**Metabolites in juice from water-treated Isabel Precoce grapes grown in southeastern Brazil**

Juice was steam-extracted from Vitis labrusca 'Isabel Precoce' grapes grown in a southeastern Brazilian vineyard and bottled hot. The grape clusters were sprayed with water only, making these the controls for a pre-harvest methyl jasmonate treatment meant to boost polyphenol production under a subtropical climate. Profiling used reverse-phase UPLC with negative-mode QTOF mass spectrometry.

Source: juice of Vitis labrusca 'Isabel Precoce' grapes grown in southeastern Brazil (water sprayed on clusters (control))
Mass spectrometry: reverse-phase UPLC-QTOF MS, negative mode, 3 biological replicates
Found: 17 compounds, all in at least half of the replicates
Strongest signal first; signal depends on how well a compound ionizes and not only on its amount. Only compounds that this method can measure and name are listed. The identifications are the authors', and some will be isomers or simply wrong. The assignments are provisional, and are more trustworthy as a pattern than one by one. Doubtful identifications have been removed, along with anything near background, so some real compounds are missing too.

| rank | name |
| --- | --- |
| 1 | Catechin |
| 2 | Tartaric acid |
| 3 | Isoquercitrin |
| 4 | Epicatechin |
| 5 | Myricetin 3-glucoside |
| 6 | Procyanidin B1 |
| 7 | Malic acid |
| 8 | Astragalin |
| 9 | Procyanidin B2 |
| 10 | trans-Piceid |
| 11 | trans-Caftaric acid |
| 12 | Procyanidin B4 |
| 13 | Gallic acid |
| 14 | Gallocatechin |
| 15 | Epigallocatechin |
| 16 | cis-Resveratrol |
| 17 | Kaempferol 3-glucuronide |

Catechin gives the strongest signal in this juice, with tartaric acid, isoquercitrin, epicatechin and myricetin 3-glucoside next. Procyanidin dimers, malic acid, astragalin and stilbenes appear further down. Different compounds ionize with different efficiency, so the order tracks signal rather than concentration. The replicates are separate juice lots processed from grapes of a single vineyard block, not independent plots.